2-Aminophenol sulfate

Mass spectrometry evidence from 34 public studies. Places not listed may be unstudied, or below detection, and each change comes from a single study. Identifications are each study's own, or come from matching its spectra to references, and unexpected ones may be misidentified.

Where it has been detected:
blood plasma (Homo sapiens): 13 studies
blood serum (Homo sapiens): 6 studies
blood serum (Mus musculus): 5 studies
urine (Homo sapiens): 3 studies
cecal contents (Mus musculus): 2 studies
feces (Felis catus): 1 study
sputum (Homo sapiens): 1 study
breast milk (Homo sapiens): 1 study
skin (Homo sapiens): 1 study
gastrocnemius muscle (Mus musculus): 1 study
lung (Mus musculus): 1 study
fetal serum (Mus musculus): 1 study
heart (Mus musculus): 1 study
liver (Mus musculus): 1 study
blood serum (Rattus norvegicus): 1 study
blood serum (Sus scrofa): 1 study

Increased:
transplant recipients without GvHD (day 90) vs healthy sibling donors [EDTA blood plasma of adults]: 2.6-fold (n=31)
transplant recipients at acute GvHD onset vs healthy sibling donors [EDTA blood plasma of adults]: 3.4-fold (n=12)

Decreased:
ultra-processed diet vs unprocessed diet (2 weeks each, crossover) [fasting blood plasma of adults in an inpatient feeding trial]: 1.8-fold (n=20)
acute GVHD onset vs no GVHD (day 90), allogeneic stem cell transplant recipients [human EDTA blood plasma from adults in HLA-identical sibling stem cell transplant pairs]: 4.6-fold (n=26)
transplant recipients at acute GVHD onset vs healthy sibling donors [human EDTA blood plasma from adults in HLA-identical sibling stem cell transplant pairs]: 6.2-fold (n=26)
calorie restriction (fasted overnight) vs ad libitum feeding (not fasted) [blood serum of 87-week-old female C57BL/6J mice]: 4.5-fold (n=8)
calorie restriction in two meals (fasted overnight) vs ad libitum feeding (not fasted) [blood serum of 87-week-old female C57BL/6J mice]: 4.5-fold (n=8)
8 h time-restricted feeding (fasted overnight) vs ad libitum feeding (not fasted) [blood serum of 87-week-old female C57BL/6J mice]: 3.3-fold (n=7)
ultra-processed diet vs unprocessed diet (2 weeks each, crossover) [urine (spot and 24-h) of adults in an inpatient feeding trial]: 1.9-fold (n=20)